Title: Metabolites annotated by DESI mass spectrometry imaging in livers of uninfected and Salmonella Typhimurium-infected mice

Female C57BL/6 mice were infected intravenously with Salmonella Typhimurium, either the virulent strain SL1344 or the attenuated aroA vaccine strain SL3261, and their livers were collected three days later. Uninfected livers were included, and some infected mice were given intravenous ciprofloxacin one hour before death. Salmonella spreads systemically to the liver and spleen, where it lives inside macrophages and provokes immune cell aggregates. Frozen liver sections were imaged by desorption electrospray ionisation mass spectrometry in positive ion mode, and the named molecules were pooled across all conditions.

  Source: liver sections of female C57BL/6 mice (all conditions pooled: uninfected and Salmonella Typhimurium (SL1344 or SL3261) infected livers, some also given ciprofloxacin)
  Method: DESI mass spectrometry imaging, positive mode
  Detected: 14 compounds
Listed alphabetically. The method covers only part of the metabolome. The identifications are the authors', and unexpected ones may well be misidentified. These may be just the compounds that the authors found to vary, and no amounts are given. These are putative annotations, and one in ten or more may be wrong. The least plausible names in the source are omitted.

  CAR 14:0
  CAR 16:0
  CAR 16:1
  CAR 18:0
  CAR 18:1
  CAR 18:2
  PC O-34:1
  PC O-36:2
  PC O-36:4
  PC O-38:4
  PC P-34:1
  PC P-34:2
  PC P-36:2
  PC P-38:4

The names fall into two lipid families: long-chain acylcarnitines (C14 to C18), which carry fatty acids into mitochondria for beta-oxidation, and ether-linked phosphatidylcholines, including plasmalogens. These are assigned from accurate mass at the level of total chain length and double bonds. An alkyl (O-) species has the same mass as an alkenyl (P-) species with one fewer double bond, so the O- versus P- assignments are tentative. The set is a small selection of features that the study highlighted, not a full inventory of the liver's metabolites.